== Metabolites detected in cecal contents of mice with DSS-induced colitis, with or without Veillonella parvula colonization ==

Dextran sulfate sodium (DSS) given in drinking water damages the colonic epithelium and is a widely used mouse model of inflammatory bowel disease. Some of the colitic mice were also colonized with Veillonella parvula, an anaerobic gut bacterium that ferments lactate into propionate and acetate. Cecal contents were extracted and profiled by untargeted reverse-phase LC-MS/MS, and the names listed are those reported across both groups together.

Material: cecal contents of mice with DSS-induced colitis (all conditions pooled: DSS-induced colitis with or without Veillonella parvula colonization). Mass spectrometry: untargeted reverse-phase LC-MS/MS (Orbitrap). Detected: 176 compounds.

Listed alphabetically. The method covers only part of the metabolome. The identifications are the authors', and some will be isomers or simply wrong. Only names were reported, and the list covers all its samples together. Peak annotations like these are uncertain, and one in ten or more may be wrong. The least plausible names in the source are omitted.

- 12-Ketodeoxycholic acid
- 13-HODE
- 2-Hydroxy-3-methylbutyric acid
- 2-Hydroxybutyric acid
- 2-Oxoadipic acid
- 2-Oxobutanoic acid
- 3-Hydroxybenzoic acid
- 3-Hydroxydecanoic acid
- 3-Hydroxydodecanoic acid
- 3-Hydroxymyristic acid
- 3-Hydroxyphenylacetic acid
- 3-Methyl-2-oxobutanoic acid
- 3-Methyl-2-oxovaleric acid
- 3-Oxocholic acid
- 4-Acetamidobutanoic acid
- 4-Hydroxycinnamic acid
- 4-Pyridoxic acid
- 5'-Methylthioadenosine
- 5-Hydroxyindoleacetic acid
- 5-Methyluridine
- 7-Ketodeoxycholic acid
- 7-Methylguanine
- 9,10-Dihydroxy-12-octadecenoic acid
- 9-HODE
- Adenine
- Adenosine
- Adipic acid
- Adrenic acid
- Ala-Leu
- Allantoin
- alpha-Linolenic acid
- alpha-Tocopherol
- Arachidonic acid
- Arg-Pro
- Arginine
- Aspartic acid
- Azelaic acid
- Benzoic acid
- beta-Sitosterol
- Bilirubin
- Biliverdin
- Biotin
- Cadaverine
- Capric acid
- CAR 14:0
- CAR 14:1
- CAR 16:0
- CAR 16:1
- CAR 18:0
- CAR 18:1
- CAR 18:2
- Cer 18:1;O2/16:0
- Cholest-4-en-3-one
- Cholesterol sulfate
- Cholic acid
- Choline
- Citrulline
- Creatine
- Creatinine
- Daidzein
- Deoxyadenosine
- Deoxycholic acid
- Deoxyinosine
- Deoxyuridine
- DG 18:1_18:2
- DG 18:2_18:2
- Dihydrocaffeic acid
- Dihydrodaidzein
- Docosahexaenoic acid
- Docosapentaenoic acid
- Equol
- FA 20:2
- Ferulic acid
- GABA
- Galacturonic acid
- gamma-Glu-Leu
- gamma-Glu-Phe
- Genistein
- Glucosamine
- Glutamic acid
- Glutamine
- Glutaric acid
- Glyceric acid
- Glycine
- Guanosine
- HexCer 18:1;O2/16:0
- Histidine
- Hydroxyisocaproic acid
- Hypoxanthine
- Indole-3-acetic acid
- Indole-3-carboxaldehyde
- Indole-3-propionic acid
- Indoleacrylic acid
- Indolelactic acid
- Inosine
- Isobutyrylglycine
- Isoleucine
- Isovalerylglycine
- Lactose
- Leu-Ala
- Leu-Leu
- Leu-Phe
- Leu-Thr
- Leucine
- Linoleic acid
- LPC 16:0
- LPC 16:1
- LPC 18:0
- LPC 18:1
- LPC 18:2
- LPC 20:4
- LPC 22:6
- LPE 16:0
- LPE 16:1
- LPE 18:0
- LPE 18:1
- LPE 18:2
- LPG 18:1
- LPI 16:0
- Lys-Leu
- Lys-Val
- Lysine
- Malic acid
- Mannitol
- Methionine
- MG 18:2
- Myristic acid
- N-Acetylcadaverine
- N-Acetylglutamic acid
- N-Acetylleucine
- N-Acetylneuraminic acid
- N-Acetylputrescine
- Nicotinic acid
- Ornithine
- Palmitoylethanolamide
- PC 16:0_16:0
- PC 18:0_20:4
- PC 18:2_18:2
- PE 16:0_18:2
- PG 16:0_18:1
- Phe-Val
- Phenylacetylglutamine
- Phenyllactic acid
- PI 16:0_18:2
- Pro-Pro
- Protocatechuic acid
- Putrescine
- Pyroglutamic acid
- Riboflavin
- Serine
- SM 18:1;O2/16:0
- Soyasaponin I
- Sphinganine
- Sphingosine
- Succinic acid
- Taurine
- Taurochenodeoxycholic acid
- Thr-Leu
- Threonine
- Trehalose
- Tryptophan
- Tyr-Ile
- Tyramine
- Tyrosine
- Uracil
- Uric acid
- Uridine
- Urocanic acid
- Ursodeoxycholic acid
- Vaccenic acid
- Val-Ala
- Val-Ile
- Val-Leu
- Val-Phe
- Valine
- Xanthine

Many of the compounds reflect microbial metabolism in the gut lumen: secondary and oxidized bile acids such as deoxycholic, 7-ketodeoxycholic and 12-ketodeoxycholic acid, and tryptophan catabolites such as indole-3-propionic acid, indolelactic acid and indole-3-acetic acid. Soy isoflavones from the chow (daidzein, genistein) appear alongside their bacterial reduction products dihydrodaidzein and equol. The study reports no amounts, so the list says which compounds were detected, not how abundant they are.